== Metabolite changes in Yulin black duck embryo skin from day 21 to day 27 (positive-mode LC-MS) ==

This comparison sets skin from female Yulin black duck embryos at embryonic day 27, just before hatching, against skin at day 21. Metabolites were measured by untargeted reversed-phase LC-MS in positive ion mode.

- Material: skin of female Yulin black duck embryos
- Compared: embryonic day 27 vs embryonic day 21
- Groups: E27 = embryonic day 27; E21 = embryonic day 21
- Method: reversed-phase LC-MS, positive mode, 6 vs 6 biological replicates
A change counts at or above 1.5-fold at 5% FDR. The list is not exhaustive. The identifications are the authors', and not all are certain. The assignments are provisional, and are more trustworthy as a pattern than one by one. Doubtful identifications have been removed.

Of 103 compounds tested, 8 were higher and 11 lower in “E27” than in “E21”.

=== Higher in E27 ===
- CAR 16:1 [9.8×, 6/6 agree]
- CAR 14:1 [9×, 6/6 agree]
- CAR 18:2 [5.3×, 6/6 agree]
- CAR 18:1 [3.8×, 6/6 agree]
- CAR 16:0 [2.8×, 6/6 agree]
- N2,N2-Dimethylguanosine [2.8×, 6/6 agree]
- CAR 4:0 [2.3×, 6/6 agree]
- Stearoyl ethanolamide [2×, 6/6 agree]

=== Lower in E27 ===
- UDP [34×, 5/5 agree]
- UDP-N-acetylglucosamine [26×, 6/6 agree]
- Glutathione disulfide [9.4×, 6/6 agree]
- Putrescine [3.6×, 6/6 agree]
- CAR 4:0;OH [2.9×, 6/6 agree]
- Pantothenic acid [2.7×, 6/6 agree]
- Tryptophan [2.6×, 6/6 agree]
- Guanosine [2.5×, 6/6 agree]
- SDMA [2.4×, 6/6 agree]
- Biliverdin [2.2×, 6/6 agree]
- LPE 22:4 [1.9×, 6/6 agree]

Most of the increases are long-chain acylcarnitines, the carriers that move fatty acids into mitochondria for oxidation. The largest decreases are in UDP and UDP-N-acetylglucosamine, followed by oxidized glutathione and putrescine.